Hexanoylglycine

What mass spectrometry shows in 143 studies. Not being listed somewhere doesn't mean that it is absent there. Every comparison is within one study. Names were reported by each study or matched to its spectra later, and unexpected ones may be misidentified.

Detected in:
- blood serum (Mus musculus)	37 studies
- liver (Mus musculus)	15 studies
- blood plasma (Homo sapiens)	14 studies
- feces (Mus musculus)	10 studies
- urine (Homo sapiens)	7 studies
- blood plasma (Mus musculus)	7 studies
- blood serum (Homo sapiens)	6 studies
- blood serum (Rattus norvegicus)	6 studies
- heart (Mus musculus)	4 studies
- blood serum (Ovis aries)	3 studies
- blood serum (Sus scrofa)	3 studies
- breast milk (Homo sapiens)	2 studies
- feces (Homo sapiens)	2 studies
- gastrocnemius muscle (Mus musculus)	2 studies
- quadriceps muscle (Mus musculus)	2 studies
- liver (Bos taurus)	1 study
- feces (Bos taurus)	1 study
- blood serum (Bos taurus)	1 study
- blood plasma (Capra hircus)	1 study
- blood serum (Capra hircus)	1 study
- whole body (Drosophila melanogaster)	1 study
- cecal contents (Gallus gallus)	1 study
- saliva (Homo sapiens)	1 study
- nasal lavage fluid (Homo sapiens)	1 study
- patient-derived xenograft tumor (Homo sapiens with Mus musculus)	1 study
- blood plasma (Homo sapiens with Trypanosoma brucei)	1 study
- heart left ventricle (Mus musculus)	1 study
- colon (Mus musculus)	1 study
- hepatocellular carcinoma (Mus musculus)	1 study
- jejunum (Mus musculus)	1 study
- intestinal contents (Mus musculus)	1 study
- feces (Mus musculus with Limosilactobacillus fermentum)	1 study
- subcutaneous adipose tissue (Mus musculus)	1 study
- lung (Mus musculus)	1 study
- colonic contents (Mus musculus)	1 study
- stomach (Mus musculus)	1 study
- colon contents (Mus musculus)	1 study
- skeletal muscle (Mus musculus)	1 study
- visceral white adipose tissue (Mus musculus)	1 study
- prostate (Mus musculus)	1 study
- placenta (Mus musculus)	1 study
- fetal serum (Mus musculus)	1 study
- articular cartilage (Mus musculus)	1 study
- brain (Mus musculus)	1 study
- blood plasma (Ovis aries)	1 study
- longissimus dorsi muscle (Ovis aries)	1 study
- liver (Rattus norvegicus)	1 study
- colon (Rattus norvegicus)	1 study
- blood plasma (Rattus norvegicus)	1 study
- cervix (Sus scrofa)	1 study
- heart (Sus scrofa)	1 study
- supragingival dental plaque (microbial community with Homo sapiens)	1 study

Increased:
- acute GvHD onset vs no GvHD, both after allogeneic stem cell transplant — EDTA blood plasma of adults — 3.5x (n=12)
- transplant recipients at acute GvHD onset vs healthy sibling donors — EDTA blood plasma of adults — 2.6x (n=12)
- co-housed with pet store mice (4 weeks) vs specific pathogen-free, BALB/c — blood serum of BALB/c mice — 2.3x (n=6)
- intratracheal LPS (8 h) vs saline — serum of male C57BL/6 mice — 3.5x (n=5)
- forced-swimming fatigue vs normal control — serum of Sprague-Dawley rats — 2.8x (n=3)
- high-fat diet vs standard diet, wild type — blood serum of adult male C57BL/6J mice — 6.5x (n=4)
- high-fat diet vs standard diet, NQO1 transgenic — blood serum of adult male C57BL/6J mice — 8.7x (n=5)
- calorie restriction (fasted overnight) vs ad libitum feeding (not fasted) — blood serum of 87-week-old female C57BL/6J mice — 4.4x (n=8)
- calorie restriction in two meals (fasted overnight) vs ad libitum feeding (not fasted) — blood serum of 87-week-old female C57BL/6J mice — 4x (n=8)
- 4 h time-restricted feeding (fasted overnight) vs ad libitum feeding (not fasted) — blood serum of 87-week-old female C57BL/6J mice — 4.1x (n=7)
- 8 h time-restricted feeding (fasted overnight) vs ad libitum feeding (not fasted) — blood serum of 87-week-old female C57BL/6J mice — 3x (n=7)
- postnatal day 56 vs postnatal day 21, vehicle-treated — liver of C57BL/6 mice — 3.1x (n=6)

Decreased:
- control purified diet vs chow, at baseline (0 h) — blood serum of mice — 3.5x (n=5)
- ketogenic diet vs chow, at baseline (0 h) — blood serum of mice — 4.5x (n=5)
- high-fat diet (NAFLD) vs standard chow, 12 weeks — blood serum of male C57BL/6 mice — 1.6x (n=9)
- myocardial ischemia-reperfusion (infarct border zone) vs sham — left ventricular myocardium of male C57BL/6J mice — 2.8x (n=8)
- tetracycline vs saline — liver of male ICR mice — 2x (n=7)
- beinaglutide vs vehicle (7 weeks), both on a high-fat diet — abdominal subcutaneous adipose tissue of C57BL/6J mice — 2.8x (n=6)
- refed with glucose (1 h) vs fasted, after 7 days of high sugar diet — bodies (thorax and abdomen) of adult male Drosophila melanogaster (w1118CS) — 2.2x (n=5)